**4-Ethylphenol glucuronide**

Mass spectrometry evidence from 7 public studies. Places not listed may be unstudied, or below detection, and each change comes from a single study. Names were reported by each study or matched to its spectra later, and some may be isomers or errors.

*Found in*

* urine (Homo sapiens): 2 studies
* blood serum (Mus musculus): 2 studies
* placenta (Mus musculus): 1 study
* fetal serum (Mus musculus): 1 study
* blood serum (Rattus norvegicus): 1 study
* blood serum (Sus scrofa): 1 study

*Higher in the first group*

* blood serum of adult male C57BL/6J mice; high-fat diet vs standard diet, wild type: quantified only in WT high-fat diet (n=4)
* blood serum of adult male C57BL/6J mice; high-fat diet vs standard diet, NQO1 transgenic: quantified only in NQO1-Tg high-fat diet (n=5)